Leaf flavonoids of Ficus deltoidea var. trengganuensis versus var. deltoidea from Kuala Terengganu

Ficus deltoidea, a shrub used in Malaysian traditional medicine and as a diabetes supplement, has seven varieties that are hard to distinguish by their very variable leaves. Leaves of var. trengganuensis and var. deltoidea collected at Kuala Terengganu were extracted and analysed by untargeted UHPLC-TOF mass spectrometry. The study groups the varieties into chemotypes according to their flavone glycoside content.

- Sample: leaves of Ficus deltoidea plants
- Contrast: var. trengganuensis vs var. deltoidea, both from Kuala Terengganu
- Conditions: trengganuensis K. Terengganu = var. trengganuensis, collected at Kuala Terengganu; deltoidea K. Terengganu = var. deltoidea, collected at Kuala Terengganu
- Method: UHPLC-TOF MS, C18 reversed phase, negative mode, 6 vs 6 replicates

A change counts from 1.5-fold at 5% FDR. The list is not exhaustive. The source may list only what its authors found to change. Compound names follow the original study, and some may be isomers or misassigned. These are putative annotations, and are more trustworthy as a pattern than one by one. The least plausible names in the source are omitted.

Of 12 compounds tested, 6 were higher and 3 lower in “trengganuensis K. Terengganu” than in “deltoidea K. Terengganu”.

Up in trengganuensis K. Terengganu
- 6-C-Arabinopyranosyl-8-C-xylopyranosylapigenin [140×]
- 6-C-Xylopyranosyl-8-C-arabinopyranosylapigenin [100×]
- Apigenin 6,8-di-C-arabinoside [70×]
- Vicenin III [13×]
- Schaftoside [5.8×]
- Isoschaftoside [4.1×]

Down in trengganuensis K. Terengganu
- Rhoifolin [32×]
- Orientin 2''-O-rhamnoside [18×]
- Isovitexin 2''-O-rhamnoside [6.1×]

Var. trengganuensis accumulates apigenin di-C-glycosides bearing arabinose and xylose, in some cases about a hundredfold more than var. deltoidea. Rhoifolin and the rhamnosylated C-glycosides of orientin and isovitexin are lower.